# Plasma metabolites of older Han Chinese women by negative-mode reversed-phase LC-MS

Blood plasma was collected from older Han Chinese women in a community cohort of elderly adults in western China, recruited to study age-related muscle loss (sarcopenia). Polar metabolites were extracted with cold methanol and profiled untargeted by reversed-phase LC-MS in negative ionization mode, with names assigned against a spectral library.

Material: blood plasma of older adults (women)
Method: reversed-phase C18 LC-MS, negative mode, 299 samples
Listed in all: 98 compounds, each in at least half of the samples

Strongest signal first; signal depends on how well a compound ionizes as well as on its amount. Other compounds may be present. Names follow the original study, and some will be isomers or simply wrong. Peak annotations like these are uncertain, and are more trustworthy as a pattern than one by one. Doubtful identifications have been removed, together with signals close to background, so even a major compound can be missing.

{"rank": 1, "molecule": "Oleic acid"}
{"rank": 2, "molecule": "Palmitic acid"}
{"rank": 3, "molecule": "Stearic acid"}
{"rank": 4, "molecule": "Linoleic acid"}
{"rank": 5, "molecule": "Histidine"}
{"rank": 6, "molecule": "FA 20:1"}
{"rank": 7, "molecule": "Palmitoleic acid"}
{"rank": 8, "molecule": "alpha-Linolenic acid"}
{"rank": 9, "molecule": "p-Cresol sulfate"}
{"rank": 10, "molecule": "Citric acid"}
{"rank": 11, "molecule": "Heptadecanoic acid"}
{"rank": 12, "molecule": "FA 20:2"}
{"rank": 13, "molecule": "Myristic acid"}
{"rank": 14, "molecule": "Arachidonic acid"}
{"rank": 15, "molecule": "Docosahexaenoic acid"}
{"rank": 16, "molecule": "LPE 18:2"}
{"rank": 17, "molecule": "LPE 18:1"}
{"rank": 18, "molecule": "FA 20:3"}
{"rank": 19, "molecule": "Uric acid"}
{"rank": 20, "molecule": "LPE 20:4"}
{"rank": 21, "molecule": "FA 19:1"}
{"rank": 22, "molecule": "LPE 18:0"}
{"rank": 23, "molecule": "FA 22:5"}
{"rank": 24, "molecule": "LPE 16:0"}
{"rank": 25, "molecule": "FA 17:1"}
{"rank": 26, "molecule": "Sulfate"}
{"rank": 27, "molecule": "LPE 17:1"}
{"rank": 28, "molecule": "LPE 22:6"}
{"rank": 29, "molecule": "Indoxyl sulfate"}
{"rank": 30, "molecule": "3-Furoic acid"}
{"rank": 31, "molecule": "Pentadecanoic acid"}
{"rank": 32, "molecule": "Fucose"}
{"rank": 33, "molecule": "Tyrosine"}
{"rank": 34, "molecule": "Glucose"}
{"rank": 35, "molecule": "Lauric acid"}
{"rank": 36, "molecule": "Glycochenodeoxycholic acid"}
{"rank": 37, "molecule": "Dehydroepiandrosterone sulfate"}
{"rank": 38, "molecule": "16-Hydroxyhexadecanoic acid"}
{"rank": 39, "molecule": "Thr-Glu"}
{"rank": 40, "molecule": "trans-Aconitic acid"}
{"rank": 41, "molecule": "2-Hydroxybutyric acid"}
{"rank": 42, "molecule": "Phosphate"}
{"rank": 43, "molecule": "Hippuric acid"}
{"rank": 44, "molecule": "Pyruvic acid"}
{"rank": 45, "molecule": "Pyroglutamic acid"}
{"rank": 46, "molecule": "3-Methyl-2-oxovaleric acid"}
{"rank": 47, "molecule": "EPA"}
{"rank": 48, "molecule": "3-Hydroxy-3-methylglutaric acid"}
{"rank": 49, "molecule": "LPE 20:3"}
{"rank": 50, "molecule": "Threonic acid"}
{"rank": 51, "molecule": "FA 22:3"}
{"rank": 52, "molecule": "FA 24:4"}
{"rank": 53, "molecule": "Capric acid"}
{"rank": 54, "molecule": "Malic acid"}
{"rank": 55, "molecule": "FA 22:2"}
{"rank": 56, "molecule": "2-Hydroxy-3-methylbutyric acid"}
{"rank": 57, "molecule": "Arachidic acid"}
{"rank": 58, "molecule": "Bilirubin"}
{"rank": 59, "molecule": "Chenodeoxycholic acid"}
{"rank": 60, "molecule": "Taurine"}
{"rank": 61, "molecule": "Gluconic acid"}
{"rank": 62, "molecule": "Cinnamoylglycine"}
{"rank": 63, "molecule": "Glu-Asp"}
{"rank": 64, "molecule": "Glycocholic acid"}
{"rank": 65, "molecule": "Hydroxyphenyllactic acid"}
{"rank": 66, "molecule": "Stearidonic acid"}
{"rank": 67, "molecule": "Ser-Val"}
{"rank": 68, "molecule": "Deoxycholic acid"}
{"rank": 69, "molecule": "Glycoursodeoxycholic acid"}
{"rank": 70, "molecule": "Uridine"}
{"rank": 71, "molecule": "LPE 22:4"}
{"rank": 72, "molecule": "Ribitol"}
{"rank": 73, "molecule": "Aspartic acid"}
{"rank": 74, "molecule": "Ursodeoxycholic acid"}
{"rank": 75, "molecule": "N-Acetylalanine"}
{"rank": 76, "molecule": "LPE 18:3"}
{"rank": 77, "molecule": "2-Hydroxyglutaric acid"}
{"rank": 78, "molecule": "Glutaric acid"}
{"rank": 79, "molecule": "Galactitol"}
{"rank": 80, "molecule": "LPE 20:1"}
{"rank": 81, "molecule": "2-Oxoglutaric acid"}
{"rank": 82, "molecule": "Cholic acid"}
{"rank": 83, "molecule": "Arabinose"}
{"rank": 84, "molecule": "Xanthine"}
{"rank": 85, "molecule": "Gly-Val"}
{"rank": 86, "molecule": "Taurochenodeoxycholic acid"}
{"rank": 87, "molecule": "Indole-3-propionic acid"}
{"rank": 88, "molecule": "LPE 16:1"}
{"rank": 89, "molecule": "GABA"}
{"rank": 90, "molecule": "Succinic acid"}
{"rank": 91, "molecule": "FA 24:6"}
{"rank": 92, "molecule": "3-Hydroxydecanoic acid"}
{"rank": 93, "molecule": "N-Methylhistidine"}
{"rank": 94, "molecule": "Asp-His"}
{"rank": 95, "molecule": "Tetradecanedioic acid"}
{"rank": 96, "molecule": "Hexadecanedioic acid"}
{"rank": 97, "molecule": "2-Aminoadipic acid"}
{"rank": 98, "molecule": "Paraxanthine"}

Free fatty acids lead the ranking, with oleic, palmitic, stearic and linoleic acids ahead of everything else; further down come a series of lysophosphatidylethanolamines, gut-microbial conjugates such as p-cresol sulfate, indoxyl sulfate and hippuric acid, and glycine-conjugated bile acids. Negative-mode ionization strongly favours carboxylic acids, so intensity ranks across chemical classes do not reflect concentrations.